**Metabolites detected in Saccharomyces cerevisiae cells of a parental strain and a UV-mutagenized multi-stress-tolerant strain (HILIC, positive ion mode)**

A multi-stress-tolerant baker's yeast strain, A154, was obtained by mutagenizing cells with UVC and UVA light and screening for survivors. It was studied as a source for a yeast extract with antioxidant and UV-protective effects on skin cells. Cells of the mutant and of its parental laboratory strain were extracted in cold methanol, acetonitrile and water. Polar metabolites were separated by hydrophilic-interaction chromatography and detected by high-resolution mass spectrometry in positive ion mode.

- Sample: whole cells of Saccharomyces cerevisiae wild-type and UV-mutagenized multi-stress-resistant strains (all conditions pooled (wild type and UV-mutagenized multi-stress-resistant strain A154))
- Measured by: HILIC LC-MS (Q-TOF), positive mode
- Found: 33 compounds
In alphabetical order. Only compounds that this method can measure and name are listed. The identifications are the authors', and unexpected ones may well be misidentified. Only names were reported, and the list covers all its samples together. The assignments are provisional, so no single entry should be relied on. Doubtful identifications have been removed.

- 1-Methyladenosine
- Adenosine
- Adenylosuccinic acid
- ADP-ribose
- Alanine
- Arg-Glu
- Argininosuccinic acid
- Asn-Lys
- CAR 2:0
- Carnitine
- CDP-choline
- Glucose 6-phosphate
- Glutamic acid
- Gly-His
- Glycerophosphocholine
- Glycerophosphoethanolamine
- His-Glu
- His-Gly
- His-Leu
- Hypoxanthine
- Kynurenine
- LPC 18:1
- Methionine
- N-Acetylglutamic acid
- NAD+
- NADH
- NMN
- PC 16:1_16:1
- PE 18:1_18:1
- Phenylalanine
- Proline
- PS 18:0_18:1
- Saccharopine

The list includes saccharopine, an intermediate of the fungal α-aminoadipate route to lysine, together with the redox cofactors NAD+ and NADH and the NAD+ precursor NMN. The head-group donor CDP-choline and the phospholipid breakdown product glycerophosphocholine appear alongside intact phospholipids with 16:1 and 18:1 chains, which are common in yeast membranes. Carnitine is not made by yeast and most likely came from the growth medium.